Nonanoic acid

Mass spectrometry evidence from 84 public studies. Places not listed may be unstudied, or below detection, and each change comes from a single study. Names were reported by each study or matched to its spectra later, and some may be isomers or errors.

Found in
blood plasma (Homo sapiens) [11 studies]
blood serum (Homo sapiens) [10 studies]
feces (Homo sapiens) [8 studies]
blood serum (Mus musculus) [8 studies]
feces (Mus musculus) [6 studies]
colon contents (Mus musculus) [4 studies]
liver (Mus musculus) [4 studies]
saliva (Homo sapiens) [2 studies]
cultured cells (Staphylococcus aureus) [2 studies]
leaf (Agave americana) [1 study]
cultured cells (Alexandrium sp.) [1 study]
cultured cells (Amphidinium sp.) [1 study]
feces (Bos taurus) [1 study]
blood plasma (Canis lupus familiaris) [1 study]
rumen fluid (Capra hircus) [1 study]
rectal contents (Capra hircus) [1 study]
feces (Cervus elaphus) [1 study]
cultured cells (Chaetoceros sp.) [1 study]
intestinal contents (Cyprinus carpio) [1 study]
cultured cells (Ditylum sp.) [1 study]
cultured cells (Dunaliella sp.) [1 study]
cultured cells (Emiliania huxleyi) [1 study]
blood plasma (Equus caballus) [1 study]
bronchoalveolar lavage fluid (Homo sapiens with Mycoplasma pneumoniae) [1 study]
colostrum (Homo sapiens) [1 study]
colon (Homo sapiens) [1 study]
breast milk (Homo sapiens) [1 study]
urine (Homo sapiens) [1 study]
beer residue (Hordeum vulgare with Triticum dicoccon) [1 study]
leaf (Hordeum vulgare) [1 study]
cecal contents (Mus musculus) [1 study]
brain (Mus musculus) [1 study]
colonic contents (Ovis aries) [1 study]
cheese (Ovis aries with Penicillium roqueforti) [1 study]
rumen contents (Ovis aries) [1 study]
cultured cells (Phaeodactylum tricornutum) [1 study]
phloem (Populus tremula) [1 study]
cambium (Populus tremula) [1 study]
expanding xylem (Populus tremula) [1 study]
mature xylem (Populus tremula) [1 study]
cultured cells (Prymnesium sp.) [1 study]
blood serum (Rattus norvegicus) [1 study]
intestinal contents (Rattus norvegicus) [1 study]
whole plant (Spirodela polyrhiza) [1 study]
blood serum (Sus scrofa) [1 study]
cultured cells (Synechococcus sp.) [1 study]
cultured cells (Thalassiosira sp.) [1 study]
rhizosphere soil (microbial community) [1 study]
compost (microbial community) [1 study]
forest soil (microbial community) [1 study]
rhizosphere soil (microbial community with Saposhnikovia divaricata) [1 study]
supragingival dental plaque (microbial community with Homo sapiens) [1 study]
rhizosphere soil (microbial community with Glycine max) [1 study]

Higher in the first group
3% DSS colitis (7 days) vs untreated control [feces of male BALB/c mice]: 2.9x (n=8)

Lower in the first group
sulfasalazine 500 mg/kg vs vehicle, both with 3% DSS colitis [feces of male BALB/c mice]: 2.6x (n=8)

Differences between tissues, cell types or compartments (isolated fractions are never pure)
expanding xylem vs cambium [tangential cryosections of the stem wood-forming zone of mature Populus tremula trees]: 1.9x lower (n=5)